# Metabolites detected in cultured Hannaella zeae yeast by HILIC LC-MS/MS in positive ion mode

The Tibetan Plateau yeast Hannaella zeae was cultured for 36 h in NYDB broth, which contains nutrient broth, yeast extract and dextrose, with or without the Fusarium mycotoxin zearalenone. The study examined how the yeast detoxifies zearalenone, mainly by attaching glucose to it. This list pools the names annotated in both conditions, and most identifications are putative.

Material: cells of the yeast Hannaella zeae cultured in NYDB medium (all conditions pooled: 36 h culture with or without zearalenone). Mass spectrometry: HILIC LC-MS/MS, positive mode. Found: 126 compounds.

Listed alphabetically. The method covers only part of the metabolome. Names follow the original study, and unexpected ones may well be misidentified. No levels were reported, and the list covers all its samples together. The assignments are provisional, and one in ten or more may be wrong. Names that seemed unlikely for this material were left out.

5'-Methylthioadenosine
Adenosine
Ala-Ile
Ala-Phe
Ala-Pro
Arg-Phe
Arg-Val
Arginine
Asn-Leu
Asn-Val
Asp-Ile
Asp-Leu
Asp-Met
Asp-Phe
Asp-Val
Asparagine
Biotin
Cadaverine
CAR 2:0
Carnitine
Choline
Citrulline
Cyclo(Gly-Pro)
Cyclo(Leu-Pro)
Cytosine
Deoxyadenosine
DG 18:0_18:2
FMN
Gln-Ile
Gln-Val
Glu-Arg
Glu-Asp
Glu-Leu
Glu-Met
Glu-Phe
Glutamic acid
Gly-Met
Gly-Phe
Gly-Pro
Gly-Val
Glycerophosphocholine
Glycine
Guanine
His-Ala
His-Leu
Histidine
Ile-Arg
Ile-Asp
Ile-Gln
Ile-Ile
Ile-Leu
Ile-Pro
Ile-Val
Kynurenine
Leu-Ala
Leu-Arg
Leu-Asp
Leu-Glu
Leu-Leu
Leu-Pro
Leu-Thr
Leu-Tyr
Leucine
LPC 16:1
LPC 18:0
LPC 18:1
LPC 18:2
LPE 16:0
LPE 16:1
LPE 18:1
LPE 18:2
Lysine
Methionine
Methionine sulfoxide
N-Acetylputrescine
NAD+
Nicotinic acid
Nicotinic acid riboside
O-Acetylhomoserine
Pantetheine 4'-phosphate
Pantothenic acid
Phe-Ala
Phe-Ile
Phe-Leu
Phe-Pro
Phe-Val
Phenylalanine
Pro-His
Pro-Met
Pro-Phe
Pro-Thr
Pro-Trp
Pro-Val
Proline
Pseudouridine
Putrescine
Pyridoxine
Pyroglutamic acid
Riboflavin
S-Adenosylmethionine
Ser-Ile
Ser-Leu
Ser-Phe
Ser-Val
Spermidine
Thr-Ile
Thr-Leu
Thr-Phe
Threonine
Trehalose
Trp-Ala
Trp-Gly
Tryptophan
Tyr-Ile
Tyr-Pro
Tyrosine
Uracil
Val-Asp
Val-Glu
Val-Ile
Val-Met
Val-Phe
Val-Pro
Val-Thr
Val-Trp
Val-Val

Amino acids, polyamines such as putrescine and spermidine, and cofactors including NAD+, FMN, riboflavin and S-adenosylmethionine are detected here. Trehalose, the storage and stress sugar typical of yeasts, is also present. Many dipeptides appear, and some may come from the peptone-rich medium.